3,4-Dihydroxyphenylacetic acid

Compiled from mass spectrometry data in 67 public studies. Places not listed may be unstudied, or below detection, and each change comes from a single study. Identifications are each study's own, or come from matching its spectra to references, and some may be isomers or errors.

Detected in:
  feces (Mus musculus): 10 studies
  feces (Homo sapiens): 7 studies
  blood serum (Mus musculus): 7 studies
  blood serum (Homo sapiens): 6 studies
  urine (Homo sapiens): 5 studies
  cecal contents (Mus musculus): 4 studies
  feces (Rattus norvegicus): 3 studies
  cecal contents (Gallus gallus): 2 studies
  blood plasma (Homo sapiens): 2 studies
  colon contents (Mus musculus): 2 studies
  salivary gland (Aedes aegypti): 1 study
  brain (Bombus terrestris): 1 study
  hemolymph (Bombus terrestris): 1 study
  midgut (Bombyx mori): 1 study
  rumen fluid (Bos taurus): 1 study
  feces (Gallus gallus): 1 study
  left atrial appendage (Homo sapiens): 1 study
  breast milk (Homo sapiens): 1 study
  feces (Manis javanica with Manis pentadactyla): 1 study
  gut contents (Mus musculus): 1 study
  urine (Mus musculus): 1 study
  colonic contents (Ovis aries): 1 study
  cecal contents (Rattus norvegicus): 1 study
  blood serum (Rattus norvegicus): 1 study
  liver (Rattus norvegicus): 1 study
  blood plasma (Rattus norvegicus): 1 study
  feces (Rhinolophus ferrumequinum): 1 study
  blood serum (Sus scrofa): 1 study
  feces (Taeniopygia guttata): 1 study

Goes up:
  cerulein-induced acute pancreatitis vs untreated, intestinal Muc2 knockout [cecal contents of mice]: 1.7× (n=6)
  12 months vs 6 months, vaginally delivered non-allergic infants [feces of human infants at risk of allergy]: 5.9× (n=39)

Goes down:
  ultra-processed diet vs unprocessed diet (2 weeks each, crossover) [urine (spot and 24-h) of adults in an inpatient feeding trial]: 1.9× (n=20)